Metabolites in the intestinal content of farmed Atlantic salmon (Salmo salar) on a control diet

Farmed Atlantic salmon were fed a control diet without fermented seaweed during an open-water, dose-response trial that tested fermented seaweed as a feed ingredient. The fish were sampled at day 209, and their intestinal content, a mix of digesta, host secretions and gut microbes, was extracted with methanol, water and dichloromethane. The polar phase was profiled by untargeted reverse-phase nanoLC-MS/MS in positive ion mode.

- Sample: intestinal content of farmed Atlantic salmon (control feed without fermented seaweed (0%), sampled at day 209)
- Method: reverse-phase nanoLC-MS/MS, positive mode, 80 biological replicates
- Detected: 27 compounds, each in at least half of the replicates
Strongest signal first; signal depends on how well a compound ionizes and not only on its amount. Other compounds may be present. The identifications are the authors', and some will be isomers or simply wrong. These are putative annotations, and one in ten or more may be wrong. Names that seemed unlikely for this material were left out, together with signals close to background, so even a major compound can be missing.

MG 16:0; LPC 16:0; DG 16:0_16:0; Taurocholic acid; Tauroursodeoxycholic acid; Trehalose; alpha-Tocopherol acetate; MG 14:0; LPC 18:2; PC 14:0_18:0; Astaxanthin; PC 16:0_22:6; Glycerophosphocholine; Cholesterol; LPC 18:1; PC 18:1_18:2; PC 18:1_18:1; PC 16:0_18:2; PC 18:2_18:2; DG 16:1_16:1; SM 18:1;O2/24:1; DG 18:2_18:2; Methionine; PC 14:0_16:0; Cholic acid; PC 16:0_22:5; PC 16:0_16:1.

Breakdown products of dietary fat lead the list, with monoacylglycerol 16:0, lysophosphatidylcholines and diacylglycerols near the top, which fits lipid digestion by pancreatic lipases and phospholipases. Taurine-conjugated bile acids (taurocholic and tauroursodeoxycholic acid) rank well above unconjugated cholic acid, as expected because fish conjugate bile acids mainly with taurine. Astaxanthin and alpha-tocopherol acetate are standard salmon feed additives, so they most likely come from the diet rather than from the fish.